# Metabolites in rat left ventricle after myocardial infarction-induced heart failure versus sham operation (HILIC LC-MS, positive mode)

Male Sprague-Dawley rats had the left anterior descending coronary artery permanently ligated to cause a myocardial infarction that progresses to heart failure. Sham-operated rats had the suture placed without ligation. Twelve weeks after surgery, the anterior wall of the left ventricle was taken from sedentary animals and profiled by untargeted hydrophilic-interaction LC-MS.

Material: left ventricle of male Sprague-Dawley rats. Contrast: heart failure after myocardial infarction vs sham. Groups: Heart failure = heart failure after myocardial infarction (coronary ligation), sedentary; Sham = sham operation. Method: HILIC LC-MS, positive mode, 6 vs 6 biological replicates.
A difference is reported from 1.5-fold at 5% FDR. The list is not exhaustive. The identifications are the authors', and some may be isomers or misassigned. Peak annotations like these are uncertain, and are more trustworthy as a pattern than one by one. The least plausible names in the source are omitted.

Of 76 compounds compared, none was higher and 1 lower in “Heart failure” than in “Sham”.

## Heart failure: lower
name	fold_change
Carnosine	1.9-fold

Carnosine, a histidine-containing dipeptide abundant in striated muscle that acts as a pH buffer and antioxidant, is lower in failing hearts. The sampled anterior wall lies in the territory of the ligated artery, so part of the difference may reflect scar replacing myocardium and not only changes within surviving cardiomyocytes.